**4-Hydroxycinnamic acid**

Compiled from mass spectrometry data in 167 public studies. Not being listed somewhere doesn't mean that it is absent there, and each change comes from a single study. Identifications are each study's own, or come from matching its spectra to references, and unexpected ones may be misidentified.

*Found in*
feces (Homo sapiens); 17 studies
feces (Mus musculus); 15 studies
blood serum (Mus musculus); 9 studies
cecal contents (Mus musculus); 8 studies
rumen fluid (Bos taurus); 4 studies
cecal contents (Gallus gallus); 3 studies
colon contents (Mus musculus); 3 studies
hindgut (Apis mellifera); 2 studies
root (Glycine max); 2 studies
seed (Glycine max); 2 studies
shoot (Lotus japonicus); 2 studies
blood plasma (Mus musculus); 2 studies
intestinal contents (Mus musculus); 2 studies
leaf (Nicotiana tabacum); 2 studies
grain (Oryza sativa); 2 studies
rumen fluid (Ovis aries); 2 studies
blood serum (Rattus norvegicus); 2 studies
leaf (Vitis vinifera); 2 studies
leaf (Amaranthus caudatus); 1 study
seed (Amaranthus caudatus); 1 study
leaf (Amaranthus cruentus); 1 study
seed (Amaranthus cruentus); 1 study
leaf (Amaranthus hypochondriacus); 1 study
seed (Amaranthus hypochondriacus); 1 study
abdomen (Apis mellifera); 1 study
root (Arabidopsis thaliana); 1 study
leaf (Arabidopsis thaliana); 1 study
leaf (Arabidopsis thaliana with Botrytis cinerea); 1 study
rosette (Arabidopsis thaliana); 1 study
leaf (Arachis hypogaea); 1 study
root (Arachis hypogaea); 1 study
shoot (Arachis hypogaea); 1 study
whole organism (Bombyx mori); 1 study
rumen fluid (Bos grunniens); 1 study
leaf (Camelina sativa); 1 study
leaf (Camellia sinensis); 1 study
tea infusion (Camellia sinensis); 1 study
shoot apical meristem (Carica papaya); 1 study
seed (Chenopodium formosanum); 1 study
seed (Chenopodium quinoa); 1 study
leaf (Chimonobambusa quadrangularis); 1 study
fruit pith (Citrus reticulata); 1 study
pistil (Clematis); 1 study
needle (Cryptomeria fortunei); 1 study
leaf (Cucumis sativus); 1 study
root (Cucurbita pepo); 1 study
tuber (Dioscorea polystachya); 1 study
floral nectar (Eriobotrya japonica); 1 study
honey (Eriobotrya japonica); 1 study
leaf (Espeletia spp.); 1 study
feces (Felis catus); 1 study
ileal contents (Gallus gallus); 1 study
blood serum (Gallus gallus); 1 study
feces (Gallus gallus); 1 study
tuber (Gastrodia elata with Heyndrickxia coagulans); 1 study
leaf (Ginkgo biloba); 1 study
leaf (Glycine max); 1 study
stem (Glycine max); 1 study
leaf (Glycine soja); 1 study
root (Gossypium hirsutum); 1 study
vagina (Homo sapiens); 1 study
colostrum (Homo sapiens); 1 study
urine (Homo sapiens); 1 study
shoot (Lavandula angustifolia); 1 study
whole plant (Lemna aequinoctialis); 1 study
shoot (Lotus burttii); 1 study
shoot (Lotus corniculatus); 1 study
shoot (Lotus creticus); 1 study
shoot (Lotus filicaulis); 1 study
shoot (Lotus tenuis); 1 study
shoot (Lotus uliginosus); 1 study
bud (Lycium barbarum); 1 study
flower bud (Malus domestica); 1 study
feces (Manis javanica with Manis pentadactyla); 1 study
root (Medicago sativa); 1 study
leaf (Medicago sativa); 1 study
seed (Medicago truncatula); 1 study
hepatocellular carcinoma (Mus musculus); 1 study
colonic contents (Mus musculus); 1 study
urine (Mus musculus); 1 study
fetal serum (Mus musculus); 1 study
leaf (Nicotiana tabacum with Bacillus velezensis); 1 study
root (Nicotiana tabacum); 1 study
flower (Oldenlandia corymbosa); 1 study
fruit (Oldenlandia corymbosa); 1 study
leaf (Oldenlandia corymbosa); 1 study
root (Oldenlandia corymbosa); 1 study
flower (Oldenlandia diffusa); 1 study
fruit (Oldenlandia diffusa); 1 study
leaf (Oldenlandia diffusa); 1 study
root (Oldenlandia diffusa); 1 study
stem (Oldenlandia diffusa); 1 study
blood plasma (Oryctolagus cuniculus); 1 study
developing grain (Oryza sativa); 1 study
leaf (Oryza sativa); 1 study
seed (Oryza sativa); 1 study
colonic contents (Ovis aries); 1 study
feces (Ovis aries); 1 study
rumen contents (Ovis aries); 1 study
fruit (Panax ginseng); 1 study
leaf (Peucedanum praeruptorum); 1 study
flower (Peucedanum praeruptorum); 1 study
needle (Pinus nigra); 1 study
leaf (Piper sarmentosum); 1 study
leaf (Pisum sativum); 1 study
hemolymph (Plagiodera versicolora); 1 study
in vitro shoots (Populus nigra); 1 study
root (Prunus mume with Prunus persica); 1 study
root (Prunus mume); 1 study
stem (Prunus mume); 1 study
stem (Prunus mume with Prunus persica); 1 study
intestinal contents (Rattus norvegicus); 1 study
urine (Rattus norvegicus); 1 study
bark (Salix integra); 1 study
bark (Salix × jiangsuensis); 1 study
fruit (Solanum lycopersicum); 1 study
shoot (Solanum tuberosum); 1 study
seed (Sorghum bicolor); 1 study
feces (Sus scrofa); 1 study
ear (Triticum aestivum); 1 study
leaf (Triticum aestivum); 1 study
flower (Vitex negundo); 1 study
leaf (Vitex negundo); 1 study
cane (Vitis vinifera); 1 study
grassland soil (microbial community); 1 study
pasture forage (microbial community); 1 study
compost (microbial community); 1 study
forest soil (microbial community); 1 study
supragingival dental plaque (microbial community with Homo sapiens); 1 study
stinky tofu brine (microbial community with Glycine max); 1 study
rhizosphere soil (microbial community with Arachis hypogaea); 1 study

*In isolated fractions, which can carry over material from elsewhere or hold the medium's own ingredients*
cell suspension culture, soluble fraction (Arabidopsis thaliana); 1 study
duodenum, mucus (Camelus bactrianus); 1 study
jejunum, mucus (Camelus bactrianus); 1 study
ileum, mucus (Camelus bactrianus); 1 study
flower, culture medium (Dendrobium officinale); 1 study
root, root exudates (Musa acuminata); 1 study
root exudate (Oryza sativa); 1 study

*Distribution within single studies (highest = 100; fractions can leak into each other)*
Vitex negundo: leaf 100, flower 9, stem 4

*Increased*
co-housed with pet store mice (4 weeks) vs specific pathogen-free, BALB/c, in blood serum of BALB/c mice: 8x (n=6)
Charles River (hyperparasitemia-susceptible) vs Jackson (resistant) vendor mice, in blood serum of 7-week-old female C57BL/6 mice: 3x (n=6)
Envigo (hyperparasitemia-susceptible) vs Jackson (resistant) vendor mice, in blood serum of 7-week-old female C57BL/6 mice: 2.2x (n=6)
calorie restriction (fasted overnight) vs ad libitum feeding (not fasted), in blood serum of 87-week-old female C57BL/6J mice: 4.9x (n=8)
calorie restriction in two meals (fasted overnight) vs ad libitum feeding (not fasted), in blood serum of 87-week-old female C57BL/6J mice: 9.3x (n=8)
inflammatory bowel disease vs healthy controls, in human feces: 4.2x (n=43)
70 vs 30 days after pollination, in exocarp of developing Juglans mandshurica fruit: 2.2x (n=3)
90 vs 30 days after pollination, in exocarp of developing Juglans mandshurica fruit: 2.7x (n=3)
BeeCom lacking Lactobacillus vs full BeeCom, in hindguts of gnotobiotic Apis mellifera carnica worker bees: 3.2x (n=8)
low potassium (2 weeks) vs normal potassium, barren-tolerant ecotype GS2, in leaves of wild soybean (Glycine soja) seedlings: 1.5x (n=4)
ino80 mutant vs wild type, 0 h after inoculation, in leaves of 5-6-week-old Arabidopsis thaliana plants: 1.6x (n=6)
ino80 mutant vs wild type, 6 h after Botrytis cinerea inoculation, in leaves of 5-6-week-old Arabidopsis thaliana plants: 1.6x (n=6)
ino80 mutant vs wild type, 12 h after Botrytis cinerea inoculation, in leaves of 5-6-week-old Arabidopsis thaliana plants: 1.8x (n=6)
chemical plus bio-organic fertilizer vs chemical fertilizer alone, in roots of Nicotiana tabacum plants grown in rhizoboxes: 1.8x (n=3)
200 mM NaCl vs water (1 day), in roots of Cucurbita pepo cv. Xinhu 105 seedlings: 2.6x (n=3)
high light vs control light, 24 h, in leaf rosettes of soil-grown Arabidopsis thaliana Columbia plants: 5x (n=3)
high light vs control light, 48 h, in leaf rosettes of soil-grown Arabidopsis thaliana Columbia plants: 4.1x (n=3)
glutinous cultivar GJH1 vs non-glutinous cultivar BTx623, in developing grains of Sorghum bicolor 32 days after flowering: 2.3x (n=3)
japonica cv. Nipponbare vs indica cv. 9311, both at 14 days after flowering, in developing grains of Oryza sativa japonica cv. Nipponbare vs developing grains of Oryza sativa indica cv. 9311: 1.8x (n=4)
cultivar Hopi Red Dye vs Golden Giant, in mature grains of Amaranthus cruentus: 5.3x (n=3)
high-protein low-oil substitution line vs Suinong14, in seeds of Glycine max at early maturity (70 days): 1.7x (n=5)
low-protein high-oil substitution line vs Suinong14, in seeds of Glycine max at early maturity (70 days): 1.5x (n=6)

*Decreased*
DSS-induced colitis vs healthy control, in cecal contents of C57 mice: 2.5x (n=8)
elevated temperature vs ambient, inferior spikelets at 30 days after flowering, in dehulled developing grains from inferior spikelets of field-grown rice: 1.6x (n=6)
antibiotic treatment vs untreated, in feces of female C57BL/6J mice: 3.9x (n=8)
black rice varieties vs brown rice varieties, in mature unmilled grains of Asian rice (Oryza sativa) varieties: 1.9x (n=4)
hd4 mutant vs wild type, in dehusked grain of Hassawi red rice (Oryza sativa): 2x (n=3)
colonized with full BeeCom vs microbiota-deprived, in hindguts of gnotobiotic Apis mellifera carnica worker bees: 11x (n=10)
elevated temperature vs ambient, 30 days after flowering, in leaves of field-grown rice during grain filling: 1.6x (n=6)
flowering vs vegetative stage (leaf), in leaves of Peucedanum praeruptorum plants: 9x (n=3)
fruiting vs vegetative stage (leaf), in leaves of Peucedanum praeruptorum plants: 11x (n=3)
flowering vs vegetative stage (root), in roots of Peucedanum praeruptorum plants: 2.4x (n=3)
14 vs 7 days after flowering, cv. 9311, in developing grains of Oryza sativa indica cv. 9311: 3.3x (n=4)
14 vs 7 days after flowering, cv. Nipponbare, in developing grains of Oryza sativa japonica cv. Nipponbare: 3.6x (n=3)
14 vs 7 days after flowering, cv. Nongken 58, in developing grains of Oryza sativa japonica cv. Nongken 58: 2.5x (n=4)
NaCl up to 150 mM vs no added salt, in shoots of Lotus burttii B303 plants: 1.9x (n=6)
NaCl up to 150 mM vs no added salt, in shoots of Lotus japonicus Gifu B129 plants: 2x (n=6)
NaCl up to 150 mM vs no added salt, in shoots of Lotus uliginosus var. LE G27 plants: 1.5x (n=6)
gradual NaCl stress up to 150 mM vs control, in shoots of Lotus japonicus Gifu B-129 plants: 2.9x (n=6)
gradual NaCl stress up to 150 mM vs control, in shoots of Lotus japonicus MG-20 plants: 2x (n=6)
gradual NaCl stress up to 150 mM vs control, in shoots of Lotus uliginosus var. LE G27 plants: 2x (n=6)
gradual NaCl up to 150 mM vs no added salt, in shoots of Lotus burttii B303 plants: 4.9x (n=6)
gradual NaCl up to 150 mM vs no added salt, in shoots of Lotus japonicus Gifu B129 plants: 1.9x (n=6)
gradual NaCl up to 150 mM vs no added salt, in shoots of Lotus tenuis var. La Esmeralda plants: 2.3x (n=6)
stepwise NaCl to 100 mM vs no salt, in shoots of 28-day-old soil-grown Lotus japonicus Gifu plants: 3.3x (n=7)
stepwise NaCl to 150 mM vs no salt, in shoots of 28-day-old soil-grown Lotus japonicus Gifu plants: 5.4x (n=7)
50 mM NaCl from germination vs no salt, in shoots of 28-day-old soil-grown Lotus japonicus Gifu plants: 2.2x (n=7)
75 mM NaCl from germination vs no salt, in shoots of 28-day-old soil-grown Lotus japonicus Gifu plants: 5.9x (n=6)
gradual acclimation to 50 mM NaCl vs no salt, in shoots of 28-day-old soil-grown Lotus japonicus Gifu plants: 2.8x (n=7)
gradual acclimation to 100 mM NaCl vs no salt, in shoots of 28-day-old soil-grown Lotus japonicus Gifu plants: 4.9x (n=7)
gradual acclimation to 150 mM NaCl vs no salt, in shoots of 28-day-old soil-grown Lotus japonicus Gifu plants: 2.5x (n=7)
50 mM NaCl from germination vs no salt, in shoots of 28-day-old soil-grown Lotus japonicus Gifu plants: 2.3x (n=7)
50 mM NaCl from day 8 vs no salt, in shoots of soil-grown Lotus japonicus Gifu plants at 28 days: 3.8x (n=6)
25 mM NaCl from germination vs no salt, in shoots of soil-grown Lotus japonicus Gifu plants at 28 days: 3.4x (n=5)
50 mM NaCl from germination vs no salt, in shoots of soil-grown Lotus japonicus Gifu plants at 28 days: 4.8x (n=6)
ethephon (200 ppm) vs water spray, in shoot apices of the main stem of melon (Cucumis melo cv. Yangjiaocui-QX) plants: 1.8x (n=3)
15 days vs 0 days of fermentation, in Changsha stinky tofu fermentation brine: 9.9x (n=6)
30 days vs 0 days of fermentation, in Changsha stinky tofu fermentation brine: 8.6x (n=6)
45 days vs 0 days of fermentation, in Changsha stinky tofu fermentation brine: 3.6x (n=6)
60 days vs 0 days of fermentation, in Changsha stinky tofu fermentation brine: 2.1x (n=6)

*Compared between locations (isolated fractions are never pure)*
flower vs leaf, in Oldenlandia diffusa: 2.2x higher (n=6)
flower vs stem, in Vitex negundo: 2.2x higher (n=3)
flower vs leaf, in Vitex negundo: 9.7x lower (n=3)
leaf vs root, in Oldenlandia corymbosa: 2.2x higher (n=6)
leaf vs root, in Oldenlandia diffusa: 11x lower (n=6)
root vs leaf, vegetative stage, in Peucedanum praeruptorum: 110x lower (n=3)
stem vs root, in Oldenlandia corymbosa: quantified only in O. corymbosa root (n=6)
stem vs root, in Oldenlandia diffusa: 7.2x lower (n=6)
stem vs leaf, in Vitex negundo: 29x lower (n=3)
stem vs leaf, vegetative stage, in Peucedanum praeruptorum: 29x lower (n=3)